PA 18:2_18:2

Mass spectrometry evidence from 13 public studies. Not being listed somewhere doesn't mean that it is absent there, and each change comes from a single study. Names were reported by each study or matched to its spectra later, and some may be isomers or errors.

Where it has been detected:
  fruiting body (Auricularia heimuer)  1 study
  root (Brassica rapa)  1 study
  seed (Camellia weiningensis)  1 study
  cultured cells (Candida albicans)  1 study
  seed (Coffea arabica)  1 study
  mycelium (Fusarium oxysporum)  1 study
  mycelium (Glomerella cingulata)  1 study
  seed (Medicago truncatula)  1 study
  heart (Mus musculus)  1 study
  leaf (Nicotiana tabacum)  1 study
  seedling (Oryza sativa)  1 study
  larva (Tenebrio molitor)  1 study
  berry (Vitis vinifera)  1 study